Title: Polar metabolites and lipids in feces of adolescent mice (HILIC, positive ion mode)

Feces from adolescent mice in an experiment on Helicobacter pylori infection and gavage with the gut bacterium Alistipes putredinis were pooled across control and treated animals to describe fecal content. Extracts in methanol, acetonitrile and water were separated by hydrophilic interaction chromatography and detected in positive ion mode.

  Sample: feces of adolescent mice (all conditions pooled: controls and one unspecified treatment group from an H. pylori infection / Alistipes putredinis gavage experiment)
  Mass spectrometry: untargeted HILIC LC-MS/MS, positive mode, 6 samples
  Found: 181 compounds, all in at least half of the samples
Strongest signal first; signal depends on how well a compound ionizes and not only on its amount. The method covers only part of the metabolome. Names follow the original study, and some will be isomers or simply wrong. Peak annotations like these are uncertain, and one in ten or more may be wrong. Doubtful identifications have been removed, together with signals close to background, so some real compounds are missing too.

1. 5-Aminovaleric acid betaine
2. 1-Methylimidazoleacetic acid
3. LPC 18:0
4. Adenosine
5. LPC 16:0
6. Sphingosine
7. Proline
8. SPB 18:0;O2
9. 5-Aminopentanoic acid
10. LPE 16:0
11. Carnitine
12. Thiamine
13. CAR 18:0
14. Urocanic acid
15. Valine
16. Phenylalanine
17. CAR 16:0
18. N1,N8-Diacetylspermidine
19. CAR 18:1
20. LPE 18:0
21. Betaine
22. LPE 18:1
23. Deoxyadenosine
24. Leucine
25. PC 18:1_18:1
26. Trehalose
27. Inosine
28. SDMA
29. Cytosine
30. Taurine
31. Taurocholic acid
32. LPC O-16:0
33. Arg-Ala
34. LPC 14:0
35. Methionine
36. Ile-Met
37. Lysine
38. LPC P-16:0
39. N6-Methyladenosine
40. PC 18:0_20:4
41. N6,N6,N6-Trimethyllysine
42. MG 16:0
43. Pyridoxine
44. PC 16:0_16:0
45. CAR 14:0
46. LPE 18:2
47. Arg-Gly
48. N-Acetylcadaverine
49. LPC 20:4
50. His-Leu
51. Guanine
52. PC 34:2
53. Phe-Pro
54. Lys-Ala
55. Leu-Thr
56. Pro-Arg
57. Fructose
58. Lys-Pro
59. PC 38:6
60. Pro-Ala
61. 5'-Methylthioadenosine
62. Arginine
63. Leu-Trp
64. PE 34:2
65. Pipecolic acid
66. Met-Val
67. CAR 2:0
68. LPC 17:0
69. Arg-Pro
70. Guanosine
71. Val-Lys
72. N2-Acetyllysine
73. Ile-Ala
74. Tyr-Ile
75. Dimethylglycine
76. LPC O-18:1
77. Pyridoxal
78. 1-Methylguanine
79. Tyrosine
80. Threonine
81. 4-Guanidinobutanoic acid
82. 1-Methylguanosine
83. 2-Piperidone
84. PE 18:0_18:2
85. Pro-Thr
86. N-Acetylarginine
87. Pro-Val
88. CAR 4:0
89. Pro-Hyp
90. Lys-Leu
91. N-Acetylhistidine
92. N-Acetylputrescine
93. Riboflavin
94. Leu-Lys
95. Tryptamine
96. N1-Methyl-2-pyridone-5-carboxamide
97. Val-Pro
98. Ile-Glu
99. Histidine
100. Ser-Leu
101. Ala-Pro
102. Ala-Val
103. N-Carbamoylputrescine
104. Lys-Val
105. Asn-Leu
106. S-Adenosylmethionine
107. Val-Trp
108. Arg-Val
109. Arg-Thr
110. Val-Ala
111. Val-Tyr
112. CAR 14:1
113. Lys-Thr
114. SM 34:1;O2
115. Ala-Ile
116. Histamine
117. Leu-Asn
118. Lys-Asp
119. CAR 5:0
120. Pro-Pro
121. Urobilin
122. Glu-Ile
123. 5-Acetamidovaleric acid
124. Arg-Ser
125. 1-Methylhypoxanthine
126. Val-Arg
127. His-Thr
128. His-Lys
129. Asn-Arg
130. Leu-Arg
131. Thr-Phe
132. Ile-Asp
133. Stachydrine
134. Met-Phe
135. Arg-Lys
136. Pro-Glu
137. Phosphocholine
138. Arg-Glu
139. 4-Hydroxyproline
140. Deoxycytidine
141. Ala-Phe
142. Glycerophosphocholine
143. Pro-Gln
144. Arg-Asn
145. Phe-Lys
146. Pro-His
147. Ala-Thr
148. Tyr-Pro
149. GABA
150. Arg-Phe
151. Ornithine
152. 1,3-Diaminopropane
153. Val-His
154. Tryptophan
155. 1-Methyladenine
156. Trigonelline
157. Choline
158. Phenethylamine
159. Ala-Glu
160. Serotonin
161. Phe-Phe
162. 1-Methylnicotinamide
163. Guanidoacetic acid
164. Tyramine
165. Ile-Phe
166. Deoxyguanosine
167. Lys-Asn
168. Pro-Gly
169. Val-Gly
170. 3-Methylcrotonylglycine
171. Asp-Ile
172. LPC 22:6
173. 4-Aminobenzoic acid
174. Ser-Phe
175. CAR 3:0
176. Methionine sulfoxide
177. His-Ala
178. gamma-Glu-Leu
179. Maltotriose
180. Tiglylcarnitine
181. His-Tyr

5-Aminovaleric acid betaine, a compound made by gut bacteria, leads the list, and 5-aminopentanoic acid, a product of bacterial lysine breakdown, is also abundant. Lysophosphatidylcholines, sphingoid bases, acylcarnitines and many dipeptides are also prominent. The dipeptides likely reflect protein digestion in the gut.